# Lipids of sedentary mouse heart (C57BL/6J) by negative-mode LC-MS

Heart tissue from sedentary C57BL/6J mice was extracted with a monophasic methanol/MTBE/isopropanol mixture and analysed by reverse-phase LC-MS in negative ion mode. These mice are the non-exercised controls in a study of how swimming-induced physiological hypertrophy depends on NADPH made by the pentose phosphate pathway. Negative mode favours acidic and ethanolamine phospholipids, free fatty acids and small anions.

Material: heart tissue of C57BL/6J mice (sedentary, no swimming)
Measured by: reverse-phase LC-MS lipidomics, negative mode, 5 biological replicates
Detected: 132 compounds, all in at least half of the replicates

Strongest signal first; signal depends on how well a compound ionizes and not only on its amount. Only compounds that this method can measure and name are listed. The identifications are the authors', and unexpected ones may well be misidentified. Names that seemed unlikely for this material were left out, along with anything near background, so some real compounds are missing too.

rank,compound
1,PI 18:0_20:4
2,PE 18:0_22:6
3,PE O-16:1_22:6
4,PG 16:0_18:1
5,Taurine
6,PC 16:0_22:6
7,PE 16:0_22:6
8,PE 18:0_20:4
9,PC 18:0_22:6
10,LPC 16:0
11,LPE 18:0
12,PE O-18:1_22:6
13,LPE 22:6
14,PE 18:1_22:6
15,PS 18:0_22:6
16,LPC 18:0
17,PC 16:0_18:1
18,PC 16:0_18:2
19,PC 18:2_22:6
20,LPC 22:6
21,PC 18:0_18:2
22,PE 18:2_22:6
23,PG 16:0_18:2
24,PC 16:0_16:0
25,PI 18:0_18:2
26,PE O-16:1_20:4
27,SM 18:1;O2/16:0
28,SM 38:1;O2
29,SM 18:1;2O/22:0
30,PE 18:0_18:2
31,Cer 18:1;O2/20:0
32,PC 18:0_18:1
33,LPE 16:0
34,PC 18:1_18:2
35,LPE 18:1
36,PE 18:0_22:5
37,Cer 18:1;O2/22:0
38,PE O-16:1_22:5
39,PE O-18:1_20:4
40,LPC 18:2
41,PE 16:0_20:4
42,PI 18:0_20:3
43,PC 18:2_18:2
44,LPC 18:1
45,Cer 18:1;O2/18:0
46,PI 18:0_22:6
47,PC 18:1_20:4
48,LPE 20:4
49,Cer 18:1;O2/16:0
50,SM 42:2;2O
51,LPI 20:4
52,LPI 18:0
53,Cer 18:1;O2/24:1
54,PI 18:1_20:4
55,LPC 20:4
56,PE 16:0_18:2
57,PE 18:1_18:2
58,PI 16:0_20:4
59,PE O-18:1_18:2
60,LPG 16:0
61,PE O-16:1_18:2
62,Cer 18:1;O2/24:0
63,FA 22:6
64,Cer 18:1;O2/23:0
65,SM 18:1;O2/23:0
66,PI 18:1_18:2
67,PE 18:0_18:1
68,PE 16:0_22:5
69,PE O-18:1_22:5
70,PC 16:0_18:0
71,PC 18:0_22:5
72,PG 18:0_18:1
73,FA 18:2
74,PI 16:0_18:2
75,PG 18:1_18:2
76,PS 18:0_18:2
77,PE 16:0_18:1
78,FA 20:4
79,PS 18:0_22:5
80,FA 18:1
81,PC 16:0_16:1
82,PS 18:0_22:4
83,PG 18:2_18:2
84,PC 18:0_22:4
85,PE 18:0_20:3
86,LPS 22:6
87,LPS 18:0
88,LPG 18:2
89,LPG 18:1
90,LPI 18:2
91,Stearic acid
92,Palmitic acid
93,LPC 16:1
94,LPC 17:0
95,LPG 18:0
96,PC O-16:0_20:4
97,PC 14:0_16:0
98,LPC 22:5
99,FA 20:3
100,PI 18:0_22:5
101,FA 20:2
102,LPE 22:4
103,PC 22:6_22:6
104,PS 18:1_22:6
105,PG 18:2_22:6
106,PC 16:1_20:4
107,LPC 18:3
108,FA 22:5
109,PC 16:1_22:6
110,PI 40:7
111,PI 35:2
112,LPE 20:3
113,HexCer 18:1;O2/22:0
114,PG 18:1_22:6
115,LPC 20:3
116,FA 22:4
117,Cer 18:0;O2/22:0
118,PE 22:6_22:6
119,HexCer 18:1;O2/24:0
120,LPC 14:0
121,SM 32:1;O2
122,LPC 22:4
123,FA 20:1
124,PA 18:0_18:2
125,LPE 16:1
126,HexCer 18:1;O2/24:1
127,LPC 20:1
128,Cer 18:0;O2/16:0
129,FA 16:1
130,PA 16:0_18:1
131,PA 18:1_18:2
132,Pentadecanoic acid

The list is led by phospholipids carrying docosahexaenoate (22:6) or arachidonate (20:4), such as PE 18:0_22:6 and PI 18:0_20:4, together with DHA-containing ether PE species, a composition typical of cardiac membranes. Taurine, which cardiomyocytes hold at high concentration, is also prominent.